PE O-16:1_22:6

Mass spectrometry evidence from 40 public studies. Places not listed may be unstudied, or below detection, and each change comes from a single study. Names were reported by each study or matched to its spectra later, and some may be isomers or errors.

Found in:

• blood serum (Mus musculus); 5 studies
• heart (Mus musculus); 4 studies
• blood plasma (Homo sapiens); 3 studies
• blood serum (Homo sapiens); 3 studies
• brain (Mus musculus); 2 studies
• kidney (Mus musculus); 2 studies
• kidney marrow (Danio rerio); 1 study
• HCT116 cells (Homo sapiens); 1 study
• colorectal tumor (Homo sapiens); 1 study
• breast cancer xenograft (Homo sapiens with Mus musculus); 1 study
• breast cancer xenograft (Homo sapiens with Mus musculus with Gallus gallus); 1 study
• NCI-H460 cells (Homo sapiens); 1 study
• 786-O xenograft tumor (Homo sapiens with Mus musculus); 1 study
• OVCAR-8 cells (Homo sapiens); 1 study
• 786-O cells (Homo sapiens); 1 study
• corpus callosum (Homo sapiens); 1 study
• PANC-1 cells (Homo sapiens); 1 study
• bone marrow-derived dendritic cells (Mus musculus); 1 study
• cancer-associated adipocytes (Mus musculus); 1 study
• skin wound (Mus musculus); 1 study
• inguinal white adipose tissue (Mus musculus); 1 study
• liver (Mus musculus); 1 study
• hepatocytes (Mus musculus); 1 study
• subcutaneous adipose tissue (Mus musculus); 1 study
• CD8-positive T cells (Mus musculus); 1 study
• bone marrow-derived megakaryocytes (Mus musculus); 1 study
• megakaryocytes (Mus musculus); 1 study
• cerebral cortex (Mus musculus); 1 study
• liver (Sus scrofa); 1 study

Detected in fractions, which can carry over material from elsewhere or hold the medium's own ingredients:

• brain, synaptic junctions (Mus musculus); 1 study
• brain, crude synaptosomal fraction (Rattus norvegicus); 1 study
• brain, synaptosomes (Rattus norvegicus); 1 study
• brain, synaptic junctions (Rattus norvegicus); 1 study

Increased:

• citrate blood plasma from adults | critical vs non-critical COVID-19 | 1.7x (n=18)
• megakaryocytes differentiated in culture with thrombopoietin from bone marrow cells of C57BL/6J mice | day 3 vs day 1 of megakaryocyte differentiation | 2.2x (n=3)
• megakaryocytes differentiated in culture with thrombopoietin from bone marrow cells of C57BL/6J mice | day 7 vs day 1 of megakaryocyte differentiation | 2.3x (n=3)
• splenic CD8+ T cells from 8-week-old C57BL/6J mice, cultured in vitro | 48 h activation vs naive (0 h) | 3x (n=3)
• megakaryocytes from bone marrow of C57BL/6J mice | day 7 thrombopoietin culture vs freshly isolated day 0 | 2.1x (n=3)
• abdominal subcutaneous adipose tissue of C57BL/6J mice | high-fat diet vs normal diet, both with vehicle | 2x (n=6)

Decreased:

• human HCT116 colorectal cancer cells | ECI2 overexpression vs negative control vector | 1.7x (n=3)
• megakaryocytes from bone marrow of C57BL/6J mice | FSG67 vs DMSO vehicle, both 7 days with thrombopoietin | 3.9x (n=3)
• megakaryocytes from bone marrow of C57BL/6J mice | Triacsin C vs DMSO vehicle, both 7 days with thrombopoietin | 4.6x (n=3)
• donor T follicular helper cells sorted from spleens of mouse recipients 8 days after LCMV infection | Acaca deficiency vs control, day 8 after LCMV infection | 1.5x (n=4)